# Metabolites detected by GC-MS in leaves of Populus deltoides cuttings with and without root bacterial inoculation

Axenic rooted cuttings of eastern cottonwood (Populus deltoides) were grown for three weeks in sterile clay. They were either left uninoculated or inoculated with one or both of two root endophytes isolated from poplar, Burkholderia sp. BT03 and Pseudomonas GM41. Leaves were extracted in aqueous ethanol, and the polar and semi-polar metabolites were identified by gas chromatography-mass spectrometry after trimethylsilyl derivatization. This page lists the compounds identified across all treatments together.

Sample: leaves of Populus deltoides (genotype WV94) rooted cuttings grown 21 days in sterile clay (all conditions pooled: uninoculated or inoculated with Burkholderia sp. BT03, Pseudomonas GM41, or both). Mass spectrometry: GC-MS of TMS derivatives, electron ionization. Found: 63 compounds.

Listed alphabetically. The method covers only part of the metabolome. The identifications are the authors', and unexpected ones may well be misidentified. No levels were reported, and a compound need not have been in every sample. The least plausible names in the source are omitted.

- 1,2,4-Benzenetriol
- 2,3-Dihydroxybenzoic acid 3-O-glucoside
- 2-Hydroxybenzyl alcohol
- 2-O-Salicyloylsalicin
- 3-Caffeoylquinic acid
- 3-Cyanoalanine
- 4-Hydroxycinnamic acid
- 6-Hydroxy-2-cyclohexenone alcohol
- 6-Hydroxy-2-cyclohexenone-1-carboxylic acid
- Aconitic acid
- alpha-Linolenic acid
- alpha-O-Salicyloylsalicin
- alpha-Tocopherol
- Asparagine
- Aspartic acid
- Azelaic acid
- beta-Sitosterol
- Caffeic acid
- Catechin
- Catechol
- Citric acid
- Citrulline
- Digalactosylglycerol
- Epicatechin
- Erythronic acid
- Ferulic acid
- Fructose
- GABA
- Galactose
- Galactosylglycerol
- Gentisic acid 5-O-glucoside
- Glucose
- Glutamic acid
- Glutamine
- Glyceric acid
- Glycerol
- Glycine
- Grandidentatin
- Linoleic acid
- Lysine
- Maleic acid
- Malic acid
- Methylmalonic acid
- Ornithine
- Palmitic acid
- Phenylalanine
- Phosphate
- Phytol
- Purpurein
- Putrescine
- Quinic acid
- Ribitol
- Salicin
- Salicortin
- Salicylic acid
- Salicylic acid 2-O-glucoside
- Serine
- Shikimic acid
- Succinic acid
- Sucrose
- Threonic acid
- Threonine
- Tryptophan

The list includes several phenolic glycosides typical of the willow family, such as salicin, salicortin, grandidentatin, purpurein and salicyloylsalicins, together with chlorogenic acid, catechin and epicatechin. Alongside these are central metabolites of photosynthetic tissue: sugars, organic acids of the citric acid cycle, amino acids, and chloroplast lipid components such as galactosylglycerols, phytol and alpha-tocopherol.